== Polar metabolites in human iPSC-derived neurons across metabolic conditions with and without TDRD3 knockdown ==

Human WTC-11 iPSC-derived neurons carrying the CRISPR interference machinery were grown for three weeks. They carried either a guide that represses TDRD3 or a non-targeting control guide. They spent 24 hours in one of three metabolic conditions, meant to favour glycolysis, to favour respiration, or to leave fuel use unrestricted, with 13C-labelled glucose or pyruvate as a tracer. TDRD3 is a tudor-domain protein that reads methylated arginine marks and works with topoisomerase TOP3B in transcription and RNA metabolism.

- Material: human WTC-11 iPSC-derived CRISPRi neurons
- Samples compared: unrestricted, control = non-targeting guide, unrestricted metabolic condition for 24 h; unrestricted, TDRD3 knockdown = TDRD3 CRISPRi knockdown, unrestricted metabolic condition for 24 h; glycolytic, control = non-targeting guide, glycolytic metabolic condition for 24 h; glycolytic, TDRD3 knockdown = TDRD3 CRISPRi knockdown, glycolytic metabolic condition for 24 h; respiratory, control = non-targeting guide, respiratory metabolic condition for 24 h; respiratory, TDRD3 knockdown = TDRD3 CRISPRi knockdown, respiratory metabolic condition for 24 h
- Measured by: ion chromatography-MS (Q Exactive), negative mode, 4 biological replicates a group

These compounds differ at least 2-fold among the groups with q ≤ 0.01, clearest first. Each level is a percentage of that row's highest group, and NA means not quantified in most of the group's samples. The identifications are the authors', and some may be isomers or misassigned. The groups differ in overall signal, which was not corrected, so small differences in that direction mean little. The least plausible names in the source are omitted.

molecule,"unrestricted, control","unrestricted, TDRD3 knockdown","glycolytic, control","glycolytic, TDRD3 knockdown","respiratory, control","respiratory, TDRD3 knockdown"
Phosphoserine,100,91,16,17,5,6
Succinic acid,100,97,12,12,32,28
Ribose,98,83,100,94,10,16
Gluconic acid,100,100,56,52,21,16
UMP,84,100,19,21,33,32
Lactic acid,55,79,99,100,19,17
Fructose 1-phosphate,66,55,100,96,9,7
CTP,93,100,21,27,21,25
UTP,92,100,19,24,20,25
Sedoheptulose 7-phosphate,100,54,47,51,35,16
GMP,40,40,61,58,100,62

Lactate is highest in the glycolytic groups and lowest in the respiratory groups, as the conditions intend. Phosphoserine, succinate, gluconate and the pyrimidine nucleotides UMP, UTP and CTP are highest under the unrestricted condition. Within each condition the TDRD3 knockdown mostly tracks its control, although sedoheptulose 7-phosphate is lower with the knockdown under the unrestricted and respiratory conditions.